Arabitol

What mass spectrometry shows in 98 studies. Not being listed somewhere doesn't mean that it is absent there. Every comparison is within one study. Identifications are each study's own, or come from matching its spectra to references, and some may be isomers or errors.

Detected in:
feces (Homo sapiens) | 10 studies
feces (Mus musculus) | 8 studies
blood plasma (Homo sapiens) | 6 studies
urine (Homo sapiens) | 5 studies
blood serum (Homo sapiens) | 4 studies
cecal contents (Gallus gallus) | 3 studies
blood serum (Mus musculus) | 3 studies
cecal contents (Mus musculus) | 3 studies
blood plasma (Mus musculus) | 2 studies
intestinal contents (Mus musculus) | 2 studies
blood serum (Rattus norvegicus) | 2 studies
urine (Rattus norvegicus) | 2 studies
cultured cells (Schizosaccharomyces pombe) | 2 studies
blood serum (Sus scrofa) | 2 studies
feces (Sus scrofa) | 2 studies
forest soil (microbial community) | 2 studies
seed (Arabidopsis thaliana) | 1 study
root (Arabidopsis thaliana) | 1 study
mycelium (Aspergillus fumigatus) | 1 study
conidia (Aspergillus nidulans) | 1 study
cultured cells (Candida albicans) | 1 study
cultured cells (Candida glabrata) | 1 study
rumen fluid (Capra hircus) | 1 study
feces (Cervus elaphus) | 1 study
cultured cells (Chaetoceros sp.) | 1 study
larva (Danio rerio) | 1 study
cultured cells (Ditylum sp.) | 1 study
cultured cells (Dunaliella sp.) | 1 study
leaf (Epimedium brevicornu) | 1 study
leaf (Epimedium brevicornu with Aspergillus cristatus) | 1 study
blood plasma (Equus caballus) | 1 study
ileal contents (Gallus gallus) | 1 study
feces (Gallus gallus) | 1 study
vagina (Homo sapiens) | 1 study
H1792 cells (Homo sapiens) | 1 study
cerebrospinal fluid (Homo sapiens) | 1 study
HepaRG cells (Homo sapiens) | 1 study
hepatocytes (Homo sapiens) | 1 study
saliva (Homo sapiens) | 1 study
colorectum (Homo sapiens) | 1 study
grain (Hordeum vulgare) | 1 study
flower (Kalanchoe fedtschenkoi) | 1 study
shoot tip (Kalanchoe fedtschenkoi) | 1 study
root tip (Kalanchoe fedtschenkoi) | 1 study
stem (Kalanchoe fedtschenkoi) | 1 study
cultured cells (Komagataella phaffii) | 1 study
promastigotes (Leishmania donovani) | 1 study
gastrocnemius muscle (Mus musculus) | 1 study
small intestinal content (Mus musculus) | 1 study
leaf (Nicotiana tabacum) | 1 study
mycelium (Penicillium italicum) | 1 study
cultured cells (Phaeodactylum tricornutum) | 1 study
leaf (Pisum sativum) | 1 study
fruiting body (Pleurotus geesteranus) | 1 study
root (Populus trichocarpa) | 1 study
cultured cells (Prymnesium sp.) | 1 study
feces (Rattus norvegicus) | 1 study
cultured cells (Staphylococcus aureus) | 1 study
blood plasma (Sus scrofa) | 1 study
feces (Taeniopygia guttata) | 1 study
fruiting body (Tremella fuciformis) | 1 study
grain flour (Triticum aestivum) | 1 study
cultured cells (Yarrowia lipolytica) | 1 study
agricultural soil (microbial community) | 1 study
fermented soybean (microbial community with Glycine max) | 1 study
hindgut (microbial community with Bombus terrestris) | 1 study
rhizosphere soil (microbial community with Glycine max) | 1 study

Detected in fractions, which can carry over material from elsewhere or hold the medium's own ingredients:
flower, culture medium (Dendrobium officinale) | 1 study
HepaRG cells, culture medium (Homo sapiens) | 1 study
cultured cells, culture medium (Rhizopus microsporus) | 1 study

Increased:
blood serum of adults | anemia of chronic renal failure vs healthy controls | 3.9-fold (n=20)
wild-type Schizosaccharomyces pombe 972 h- cells grown in EMM2 medium | 15 min nitrogen starvation vs before starvation | 3.6-fold (n=3)
wild-type Schizosaccharomyces pombe 972 h- cells grown in EMM2 medium | 30 min nitrogen starvation vs before starvation | 4-fold (n=3)
wild-type Schizosaccharomyces pombe 972 h- cells grown in EMM2 medium | 60 min nitrogen starvation vs before starvation | 3.6-fold (n=3)
feces of mice | cefoperazone in drinking water vs clean water | 50-fold (n=5)
colonic and rectal feces of neonatal Wistar rats | sodium butyrate vs saline for 2 weeks, both after hypoxic-ischemic brain damage | 4-fold (n=6)
feces of Gansu red deer (Cervus elaphus kansuensis) | wild vs captive red deer | 3.1-fold (n=6)
black soybeans during Sojae Semen Praeparatum fermentation | day 5 pre-fermentation vs day 0 steamed beans | 14-fold (n=3)
youngest fully developed leaves of pea (Pisum sativum cv. Finale) plants grown under phosphate deficiency | 56 days (pod filling) vs 42 days (flowering), uninoculated | 2.4-fold (n=6)

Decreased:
feces of gnotobiotic C57BL/6J mice | bacteria plus yeasts vs yeasts alone, at 4 weeks | 2.6-fold (n=3)
feces of adults | anemia of chronic renal failure vs healthy controls | 2.8-fold (n=20)
black soybeans during Sojae Semen Praeparatum fermentation | day 20 post-fermentation vs day 5 pre-fermentation | 5-fold (n=3)
Epimedium brevicornu leaf material for solid-state fermentation | after vs before solid-state fermentation with Aspergillus cristatus | 4.7-fold (n=3)